Metabolites of Bacillus siamensis LSZ23 cells grown without straw (positive ion mode)

Bacillus siamensis LSZ23 is a cellulase-producing soil bacterium that can degrade crop straw. This control culture was grown without straw, and its cells were collected at peak cellulase activity. They were washed and extracted in cold methanol–water, then analysed by untargeted liquid chromatography–mass spectrometry in positive ion mode.

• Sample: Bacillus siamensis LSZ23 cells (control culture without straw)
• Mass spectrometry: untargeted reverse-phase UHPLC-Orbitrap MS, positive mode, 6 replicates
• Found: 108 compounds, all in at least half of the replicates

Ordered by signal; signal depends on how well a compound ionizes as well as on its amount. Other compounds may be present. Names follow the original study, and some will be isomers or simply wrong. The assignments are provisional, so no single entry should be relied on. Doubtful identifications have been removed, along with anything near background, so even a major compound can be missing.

• Dipicolinic acid
• Phenylalanine
• Surfactin A
• Valine
• Surfactin B
• Isoleucine
• Ala-Glu
• Surfactin
• Methionine
• Tryptophan
• Leu-Pro
• Glutamic acid
• Adenosine
• Spermidine
• Choline
• Ile-Glu
• Pro-Val
• Lysine
• Glu-Leu
• Cyclo(Ile-Pro)
• Uracil
• Maculosin
• Arginine
• Cyclo(Leu-Pro)
• 5'-Methylthioadenosine
• N-Acetylornithine
• Thr-Leu
• Gly-Leu
• Ala-Leu
• AMP
• Lys-Leu
• Glu-Val
• Gly-Tyr
• Agmatine
• 3'-AMP
• Gln-Ile
• Histidine
• Indole-3-acetic acid
• Ile-Leu
• Val-Leu
• Ser-Leu
• Glu-Arg
• Leu-Glu
• Ser-Ile
• Gln-Phe
• Phe-Leu
• 2-Phosphoglyceric acid
• Citrulline
• Leu-Arg
• Ala-Phe
• Glu-Tyr
• FAD
• NAD+
• Gly-Val
• His-Leu
• Leu-Phe
• Met-Leu
• Amicoumacin C
• Ala-Pro
• Leu-Val
• Tyr-Leu
• Glu-Ile
• Ile-Val
• Gln-Ala
• Thymidine
• Ser-Phe
• Thr-Phe
• Val-Phe
• Ile-Gly
• Cellobiose
• Lys-Trp
• GMP
• Cyclo(Ala-Phe)
• Methionine sulfoxide
• Val-Val
• FMN
• Ala-Gln
• Trp-Ala
• Ala-Ala
• Val-Ser
• Ile-Met
• Tyr-Asp
• Ornithine
• Trp-Gly
• Ser-Tyr
• Tyr-Ile
• Ala-Tyr
• Met-Phe
• Ile-Thr
• Glu-Phe
• Lys-Phe
• Phe-Ala
• Dethiobiotin
• Biotin
• Ile-Trp
• Val-Met
• Trp-Pro
• Trp-Ile
• Val-Trp
• Inosine
• Ser-Trp
• Thr-Trp
• Glu-Glu
• cyclo(Ala-Leu)
• Anthranilic acid
• Val-Thr
• Trp-Phe
• Leu-Trp

Dipicolinic acid ranks first. It is a compound found specifically in bacterial endospores, which suggests that part of the culture was sporulating. Free amino acids, several surfactin variants and many linear and cyclic dipeptides, such as cyclo(Leu-Pro) and maculosin, follow, along with the Bacillus antibiotic amicoumacin C. Intensities from electrospray depend strongly on the compound, so ranks across chemical classes are only a rough guide to amount.